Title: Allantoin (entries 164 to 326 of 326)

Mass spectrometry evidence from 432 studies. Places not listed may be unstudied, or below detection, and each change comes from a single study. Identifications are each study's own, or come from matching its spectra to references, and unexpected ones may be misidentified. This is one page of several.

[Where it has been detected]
• fermented milk (Lactococcus lactis with Bos taurus); 1 study
• whey (Lactococcus lactis with Bos taurus); 1 study
• shoot (Lavandula angustifolia); 1 study
• promastigotes (Leishmania donovani); 1 study
• promastigotes (Leishmania lainsoni); 1 study
• axenic amastigotes (Leishmania lainsoni); 1 study
• forewing (Lycorma delicatula); 1 study
• anterior insular cortex (Macaca fascicularis); 1 study
• parietal cortex (Macaca fascicularis); 1 study
• primary visual cortex (Macaca fascicularis); 1 study
• colon (Macaca fascicularis); 1 study
• hemolymph (Macrobrachium rosenbergii); 1 study
• seed (Medicago truncatula); 1 study
• cultured cells (Mesorhizobium metallidurans); 1 study
• blood serum (Moschus berezovskii); 1 study
• glioblastoma (Mus musculus); 1 study
• duodenal contents (Mus musculus); 1 study
• jejunal contents (Mus musculus); 1 study
• ileal contents (Mus musculus); 1 study
• lung (Mus musculus with Aspergillus fumigatus); 1 study
• sperm (Mus musculus); 1 study
• feces (Mus musculus with Chlamydia muridarum); 1 study
• femur (Mus musculus); 1 study
• heart left ventricle (Mus musculus); 1 study
• feces (Mus musculus with Rhizopus microsporus); 1 study
• 4T1 tumor (Mus musculus); 1 study
• MSIE cells (Mus musculus); 1 study
• liver tumor (Mus musculus); 1 study
• colorectal tumor (Mus musculus); 1 study
• subcutaneous adipose tissue (Mus musculus); 1 study
• colonic contents (Mus musculus); 1 study
• intestinal contents (Mus musculus with Escherichia coli); 1 study
• stomach (Mus musculus); 1 study
• small intestinal content (Mus musculus); 1 study
• lens (Mus musculus); 1 study
• epididymal white adipose tissue (Mus musculus); 1 study
• skeletal muscle (Mus musculus); 1 study
• visceral white adipose tissue (Mus musculus); 1 study
• bone marrow-derived macrophages (Mus musculus); 1 study
• urine (Mus musculus); 1 study
• embryonic stem cells (Mus musculus); 1 study
• prostate (Mus musculus); 1 study
• placenta (Mus musculus); 1 study
• fetal serum (Mus musculus); 1 study
• embryonic fibroblasts (Mus musculus); 1 study
• striatum (Mus musculus); 1 study
• blood serum (Mus musculus with Babesia microti); 1 study
• leaf (Nicotiana benthamiana); 1 study
• leaf (Nicotiana tabacum with Bacillus velezensis); 1 study
• blood serum (Oreochromis niloticus); 1 study
• abdominal aorta (Oryctolagus cuniculus); 1 study
• developing grain (Oryza sativa); 1 study
• leaf (Oryza sativa); 1 study
• colonic contents (Ovis aries); 1 study
• milk (Ovis aries); 1 study
• root (Panicum virgatum with Laccaria bicolor); 1 study
• feces (Panthera tigris altaica); 1 study
• rhizome (Paris fargesii); 1 study
• rhizome (Paris forrestii); 1 study
• rhizome (Paris polyphylla var. yunnanensis); 1 study
• mycelium (Penicillium italicum); 1 study
• brain (Rattus norvegicus); 1 study
• colon (Rattus norvegicus); 1 study
• esophagus (Rattus norvegicus); 1 study
• feces (Rattus norvegicus); 1 study
• kidney (Rattus norvegicus); 1 study
• feces (Rhinolophus ferrumequinum); 1 study
• bark (Salix integra); 1 study
• bark (Salix miyabeana); 1 study
• bark (Salix × jiangsuensis); 1 study
• cultured cells (Salmonella enterica); 1 study
• leaf (Solanum habrochaites); 1 study
• glandular trichome (Solanum habrochaites); 1 study
• ovary (Solanum lycopersicum); 1 study
• leaf (Solanum lycopersicum); 1 study
• glandular trichome (Solanum lycopersicum); 1 study
• tuber (Solanum tuberosum); 1 study
• biceps femoris muscle (Sus scrofa); 1 study
• cervix (Sus scrofa); 1 study
• heart (Sus scrofa); 1 study
• feces (Taeniopygia guttata); 1 study
• cultured cells (Tetraselmis chuii); 1 study
• grain flour (Triticum aestivum); 1 study
• semen (Tursiops truncatus); 1 study
• seminal plasma (Tursiops truncatus); 1 study
• leaf (Vitis vinifera); 1 study
• cultured cells (Yarrowia lipolytica); 1 study
• leaf (Zea mays); 1 study
• compost (microbial community); 1 study
• aerobic granular sludge (microbial community); 1 study
• forest soil (microbial community); 1 study
• rhizosphere soil (microbial community with Solanum lycopersicum); 1 study
• rhizosphere soil (microbial community with Solanum lycopersicum with Ralstonia solanacearum); 1 study
• rhizosphere soil (microbial community with Carthamus tinctorius); 1 study
• compost (microbial community with Agaricus bisporus); 1 study
• rhizosphere (microbial community with Nicotiana tabacum); 1 study
• rhizosphere soil (microbial community with Arachis hypogaea); 1 study
• rhizosphere soil (microbial community with Glycine max); 1 study

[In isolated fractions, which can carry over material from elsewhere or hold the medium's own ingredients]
• cultured cells, culture medium (Aspergillus fumigatus); 1 study
• cultured cells, extracellular vesicles (Bacillus subtilis); 1 study
• cultured cells, culture medium (Bacillus subtilis); 1 study
• duodenum, mucus (Camelus bactrianus); 1 study
• jejunum, mucus (Camelus bactrianus); 1 study
• ileum, mucus (Camelus bactrianus); 1 study
• root exudate (Haloxylon ammodendron); 1 study
• HCE-T cells, culture medium (Homo sapiens); 1 study
• cultured cells, culture medium (Lacticaseibacillus rhamnosus); 1 study
• cultured cells, culture medium (Limosilactobacillus fermentum); 1 study
• MSIE cells, culture medium (Mus musculus); 1 study
• cultured cells, culture medium (Trypanosoma congolense); 1 study
• culture medium (Trypanosoma congolense); 1 study

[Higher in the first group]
• adenine-induced chronic kidney disease (0.2% adenine diet, 6 weeks) vs normal diet, in blood plasma of adult female C57BL/6 mice: 2.5× (n=6)
• hepatocellular carcinoma vs healthy donors, in human blood plasma: 1.6× (n=35)
• Babesia microti infection, 9 days vs non-infected, in serum of female BALB/c mice: 1.7× (n=8)
• Coxsackievirus A6 infection (3 dpi) vs uninfected, in brain of ICR mice: 2.1× (n=6)
• Coxsackievirus A6 infection (5 dpi) vs uninfected, in brain of ICR mice: 2.1× (n=6)
• stroke ipsilateral vs sham, 1 day, in brain tissue (cortex, hippocampus and thalamus) of male C57BL/6J mice: 1.8× (n=6)
• DSS-induced colitis vs healthy control, in colon tissue of male C57BL/6 mice: 6.8× (n=6)
• 6400 µmol/L uric acid (48 h) vs plain MRS medium, in conditioned MRS culture medium of Limosilactobacillus fermentum strain M5e grown anaerobically: 4× (n=3)
• uric acid (6400 µmol/L, 48 h) vs MRS medium alone, in conditioned MRS medium of Lacticaseibacillus rhamnosus M2b cultures: 1.7× (n=6)
• elevated temperature vs ambient, inferior spikelets at 30 days after flowering, in dehulled developing grains from inferior spikelets of field-grown rice: 3.5× (n=6)
• cefoperazone in drinking water vs clean water, in feces of mice: 75× (n=5)
• bacterial colonization vs germ-free, at 9 weeks, in feces of gnotobiotic C57BL/6J mice: 1.8× (n=4)
• wild vs captive red deer, in feces of Gansu red deer (Cervus elaphus kansuensis): 5.3× (n=6)
• antibiotic treatment vs untreated, in feces of female C57BL/6J mice: 100× (n=8)
• 250 vs 0 kg N/ha applied nitrogen, ADAS Rosemaund 2014, in groats of field-grown oat (Avena sativa) cultivars Balado, Gerald, Mascani and Tardis: 2.1× (n=11)
• 280 vs 0 kg N/ha applied nitrogen, ADAS Rosemaund 2015, in groats of field-grown oat (Avena sativa) cultivars Balado, Gerald, Mascani and Tardis: 3× (n=12)
• 200 vs 0 kg N/ha applied nitrogen, Lydbury North 2014, in groats of field-grown oat (Avena sativa) cultivars Balado, Gerald, Mascani and Tardis: 1.9× (n=12)
• grown at Gatersleben vs grown at Hohenheim (same 40 varieties), in flour milled from grain of 40 old and modern Triticum aestivum winter wheat varieties: 2.7× (n=40)
• redeye mutant vs iso31 control, in heads of mixed-sex adult Drosophila melanogaster on the iso31 background: 1.7× (n=5)
• podophyllotoxin (20 mg/kg/day) vs control, in kidney of Sprague-Dawley rats: 2.6× (n=7)
• cultivar Hopi Red Dye vs Golden Giant, in leaves of 2-month-old greenhouse-grown Amaranthus cruentus plants: 1.6× (n=3)
• esca scorched vs chlorotic leaves, in leaves of field-grown Vitis vinifera 'Malvasia Fina' vines: 1.7× (n=6)
• procera mutant vs wild type, unpollinated, 2 days after anthesis, in ovaries of Solanum lycopersicum cv. Micro-Tom plants: 1.8× (n=6)
• TCDD 10 µg/kg vs sesame oil vehicle (every 4 days, day 26), in urine of female C57BL/6 mice: 1.7× (n=5)
• TCDD 30 µg/kg vs sesame oil vehicle (every 4 days, day 26), in urine of female C57BL/6 mice: 1.5× (n=4)

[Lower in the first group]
• stationary phase vs exponential phase, axenic amastigotes, in axenic amastigotes of Leishmania lainsoni EGFP clone: 3.2× (n=4)
• potassium antimonyl tartrate (48 h) vs untreated exponential phase, axenic amastigotes, in axenic amastigotes of Leishmania lainsoni EGFP clone: 2.8× (n=4)
• high-fat diet vs low-fat diet, in blood plasma of mice: 1.5× (n=7)
• control purified diet vs chow, at baseline (0 h), in blood serum of mice: 1.6× (n=5)
• ketogenic diet vs chow, at baseline (0 h), in blood serum of mice: 1.5× (n=5)
• fourth vs first developmental stage, bracts, in bracts of field-grown Ephedra monosperma plants: 2.5× (n=3)
• middle cerebral artery occlusion stroke vs sham surgery, in brain of rats: 4.7× (n=6)
• bacteria plus yeasts vs yeasts alone, at 4 weeks, in feces of gnotobiotic C57BL/6J mice: 1.7× (n=3)
• second vs first sampling time point (about 3 weeks later), in flash-frozen stool of human infants admitted to neonatal intensive care: 2.6× (n=16)
• multiplex Hd2/Hd4/Hd5/GS3/GN1a/Sd1 mutant vs wild type, in dehusked grain of Hassawi red rice (Oryza sativa): 1.8× (n=3)
• elevated temperature vs ambient, 15 days after flowering, in leaves of field-grown rice during grain filling: 1.9× (n=6)
• 35S::sp-GhJAZ24 transgenic vs wild type, in leaves of Nicotiana benthamiana plants: 1.6× (n=6)
• pollinated vs unpollinated, 2 days after anthesis, wild type, in ovaries of Solanum lycopersicum cv. Micro-Tom plants: 1.6× (n=6)
• stationary phase vs exponential phase, promastigotes, in promastigotes of Leishmania lainsoni EGFP clone: 3.8× (n=4)
• potassium antimonyl tartrate (48 h) vs untreated exponential phase, promastigotes, in promastigotes of Leishmania lainsoni EGFP clone: 4.1× (n=3)
• tobacco–safflower rotation at Longpan vs soybean–safflower rotation at Chenghai, in rhizosphere soil of flowering safflower (Carthamus tinctorius) in field plots in Yunnan: 80× (n=6)
• apple orchard intercropping at Lijiang vs soybean–safflower rotation at Chenghai, in rhizosphere soil of flowering safflower (Carthamus tinctorius) in field plots in Yunnan: 140× (n=6)
• 27 h vs 15 h imbibition, Col seeds, in non-dormant imbibed seeds of Arabidopsis thaliana: 3.5× (n=3)
• fourth vs first developmental stage, stems, in stems of field-grown Ephedra monosperma plants: 7.3× (n=3)
• refed with glucose (1 h) vs fasted, on control diet, in bodies (thorax and abdomen) of adult male Drosophila melanogaster (w1118CS): 1.7× (n=5)
• refed with glucose (1 h) vs fasted, after 7 days of high sugar diet, in bodies (thorax and abdomen) of adult male Drosophila melanogaster (w1118CS): 2.2× (n=5)
• high sugar diet (7 days) vs control diet, both refed with glucose, in bodies (thorax and abdomen) of adult male Drosophila melanogaster (w1118CS): 2.1× (n=5)

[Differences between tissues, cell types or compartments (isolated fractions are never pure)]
• ipsilateral vs contralateral hemisphere, 1 day after stroke, in brain tissue (cortex, hippocampus and thalamus) of male C57BL/6J mice: 1.7× higher (n=7)
• stem vs bract, first developmental stage, in Ephedra monosperma: 9.2× lower (n=3)
• stem vs bract, second developmental stage, in Ephedra monosperma: 3× lower (n=3)
• stem vs bract, third developmental stage, in Ephedra monosperma: 13× lower (n=3)
• stem vs bract, fourth developmental stage, in Ephedra monosperma: 28× lower (n=3)